**Metabolites in Alexandrium pacificum cells, negative-ion reverse-phase LC-MS**

Alexandrium pacificum is a marine dinoflagellate that forms harmful algal blooms and produces paralytic shellfish toxins of the saxitoxin family. These cells come from cultures grown without added microbes, the controls in a study of an algicidal fungus–bacterium mixture. Cells were pelleted in logarithmic growth, washed with phosphate-buffered saline, and extracted with methanol–water. Extracts were profiled by untargeted reverse-phase LC-MS in negative ion mode.

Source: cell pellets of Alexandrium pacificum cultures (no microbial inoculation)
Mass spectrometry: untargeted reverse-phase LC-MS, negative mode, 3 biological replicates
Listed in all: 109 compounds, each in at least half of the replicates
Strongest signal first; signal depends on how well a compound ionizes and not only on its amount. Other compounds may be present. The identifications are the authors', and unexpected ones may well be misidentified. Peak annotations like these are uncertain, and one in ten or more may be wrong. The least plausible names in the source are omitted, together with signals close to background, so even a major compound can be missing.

Citric acid; Uridine; Guanosine; 2-Oxoglutaric acid; Inosine; Succinic acid; Leu-Glu; GMP; Malic acid; Leu-Asp; Val-Leu; AMP; Ile-Leu; Leu-Val; Leu-Leu; Deoxyguanosine; Ile-Gln; Ile-Pro; Leu-Phe; Ser-Leu; Mannose 1-phosphate; Thr-Ile; Val-Phe; Glutathione disulfide.
Val-Val; Glycolic acid; Ile-Val; Ile-Ala; Val-Asp; Pseudouridine; Glyceric acid; Gly-Leu; Ile-Phe; Xanthosine; 3-Dehydroquinic acid; Ser-Phe; Val-Gln; Thr-Val; Ile-Asp; Leu-Gly; Pantothenic acid; Gly-Phe; 2-Oxobutanoic acid; Glutamic acid; Adenosine; Ile-Thr; Ile-Ile; Xanthine.
Thr-Ala; Leucine; Ser-Val; Leu-Gln; Val-Met; Malonic acid; Leu-Met; Ser-Tyr; Riboflavin; Protogonyautoxin I; FMN; His-Ile; Val-Ala; Phenylalanine; Val-Tyr; Leu-Arg; Met-Gly; Leu-Lys; Tyrosine; 4-Hydroxybenzoic acid; Guanine; Leu-Tyr; LPE 16:1; Gly-Val.
Adenine; Val-Asn; Ser-Ala; Val-Ser; Tyr-Glu; Phenylpyruvic acid; Ile-His; Uric acid; 2-Isopropylmalic acid; Orotic acid; Met-Met; 2-Hydroxyglutaric acid; Tyr-Asp; Aspartic acid; Hypoxanthine; Met-Phe; Tryptophan; Trp-Ser; Ile-Gly; dUMP; Tyr-Ile; Leu-Ala; Ile-Glu; LPG 16:1.
Met-Ser; IMP; 2-Aminoadipic acid; LPE 14:0; Threonine; LPE 16:0; FAD; Leu-Trp; LPE 18:0; LPE 18:1; Met-Ala; Leu-Thr; Thr-Trp.

Citric acid leads the list, and other TCA-cycle acids (2-oxoglutarate, succinate, malate) and nucleosides (uridine, guanosine, inosine) sit near the top, alongside many dipeptides rich in leucine, isoleucine and valine. Protogonyautoxin I, an N-sulfocarbamoyl member of the paralytic shellfish toxin family, is detected, which fits a toxin-producing Alexandrium. Compounds ionize with very different efficiencies, so ranks across chemical classes are only a rough guide to relative amounts.